Title: Small molecules in steamed, unfermented black soybeans prepared for Sojae Semen Praeparatum (Glycine max), negative-ion LC-MS

Sojae Semen Praeparatum is a traditional Chinese fermented black soybean product used as food and medicine. In the pharmacopoeial process, the beans soak up a herbal decoction and are steamed, then molded for five days and finally incubated sealed for a further fifteen. This is the starting material, steamed beans before any fermentation, extracted whole with aqueous methanol and profiled by untargeted reverse-phase liquid chromatography–mass spectrometry in negative ion mode. Compound names are putative annotations from accurate mass and fragmentation spectra, not confirmed with standards.

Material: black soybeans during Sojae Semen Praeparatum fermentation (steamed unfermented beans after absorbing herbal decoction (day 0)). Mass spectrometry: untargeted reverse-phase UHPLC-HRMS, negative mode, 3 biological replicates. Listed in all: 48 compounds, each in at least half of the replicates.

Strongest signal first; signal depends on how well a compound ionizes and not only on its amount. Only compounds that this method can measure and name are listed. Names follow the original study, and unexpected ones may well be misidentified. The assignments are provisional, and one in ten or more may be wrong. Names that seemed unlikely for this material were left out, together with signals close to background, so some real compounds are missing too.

Sucrose; Raffinose; Arabinonic acid; 9,12,13-Trihydroxy-15-octadecenoic acid; Soyasaponin I; Galactose; 2-Isopropylmalic acid; Azelaic acid; LPI 16:0; LPI 18:2; Arginine; Mannitol; Adenine; 2-Hydroxyglutaric acid; Aspartic acid; Histidine; LPE 18:2; Asparagine; Pantothenic acid; Glyceric acid.
Uridine; Tyrosine; Threonine; 2-Aminoadipic acid; Phenyllactic acid; LPG 16:0; LPI 18:1; N-Acetylalanine; Benzoic acid; Ferulic acid; Malic acid; Indole-3-acetic acid; Serine; Val-Gln; Thymidine; 9,10-DiHOME; Proline; Glycine; Pyridoxine; Guanosine.
Pro-Leu; Inosine; Guanine; Gly-Phe; LPA 18:0; Indolelactic acid; FAD; Formononetin.

Sucrose, the main soluble sugar of soybean seeds, and raffinose head the list, together with galactose, arabinonic acid, an oxidised C18 fatty acid and soyasaponin I. Lysophosphatidylinositols and free amino acids such as arginine, aspartic acid and histidine follow. Signal strength in electrospray depends on how readily each compound ionises, so ranks across different compound classes are only a rough guide.